# Kidney metabolite changes after unilateral ureteral obstruction in control mice

Unilateral ureteral obstruction means permanently tying off one ureter, which causes obstructive injury, inflammation and progressive fibrosis of that kidney. Obstructed left kidneys were compared with sham-operated left kidneys after 14 days in male C57BL/6J mice with floxed but intact Insig1. Insig1 is an ER membrane protein that holds SREBP transcription factors inactive.

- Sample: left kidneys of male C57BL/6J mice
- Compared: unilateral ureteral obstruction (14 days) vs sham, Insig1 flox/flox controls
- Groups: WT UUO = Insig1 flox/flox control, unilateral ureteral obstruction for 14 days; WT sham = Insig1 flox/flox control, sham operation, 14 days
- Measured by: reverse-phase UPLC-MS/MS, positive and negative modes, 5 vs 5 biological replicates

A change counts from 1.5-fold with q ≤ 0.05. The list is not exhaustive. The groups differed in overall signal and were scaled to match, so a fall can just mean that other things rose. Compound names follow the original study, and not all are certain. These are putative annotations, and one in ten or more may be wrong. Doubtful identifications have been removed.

Of 83 compounds compared, 12 were higher and 20 lower in “WT UUO” than in “WT sham”.

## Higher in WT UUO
molecule	factor	same_direction_in	q
1-Methylnicotinamide	15-fold	5/5	0.0002
N-Acetylputrescine	10-fold	5/5	7e-07
Docosapentaenoic acid	7.7-fold	5/5	0.003
Xanthurenic acid	5.8-fold	5/5	2e-05
Phenylacetylglutamine	5.6-fold	5/5	0.003
Kynurenic acid	4.2-fold	5/5	0.0001
Fumaric acid	2.9-fold	5/5	0.002
Glucuronic acid	2.7-fold	5/5	0.0009
Argininosuccinic acid	2.1-fold	5/5	0.002
Glycerophosphocholine	2.1-fold	5/5	0.04
5-Hydroxyindoleacetic acid	1.9-fold	5/5	0.05
Adenine	1.5-fold	5/5	0.005

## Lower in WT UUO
name	factor	same_direction_in	q
UMP	8.9-fold	5/5	0.01
NMN	6.9-fold	5/5	0.003
NAD+	3.7-fold	5/5	0.003
Glutamine	2.8-fold	5/5	0.003
N6-Acetyllysine	2.7-fold	5/5	0.01
IMP	2.7-fold	5/5	0.003
Nicotinamide riboside	2.6-fold	4/5	0.04
Ornithine	2.6-fold	5/5	0.03
Guanidoacetic acid	2.3-fold	5/5	0.003
Guanosine	1.9-fold	5/5	0.02
Inosine	1.9-fold	5/5	0.02
S-Adenosylhomocysteine	1.8-fold	5/5	0.004
Lysine	1.8-fold	5/5	0.002
Serine	1.8-fold	5/5	0.002
FAD	1.7-fold	4/5	0.02
Methionine	1.7-fold	5/5	0.004
Tyrosine	1.7-fold	5/5	0.008
Alanine	1.6-fold	5/5	0.009
Succinic acid	1.6-fold	5/5	0.05
Carnitine	1.5-fold	4/5	0.04

NAD+ metabolism shifts strongly: NAD+, NMN and nicotinamide riboside are lower, and the NAD+ breakdown product 1-methylnicotinamide is 14.8-fold higher. Tryptophan-derived kynurenic and xanthurenic acids also rise, along with phenylacetylglutamine. An obstructed kidney loses tubular mass and gains infiltrating immune cells and fibroblasts, so some of the changes reflect altered cell composition.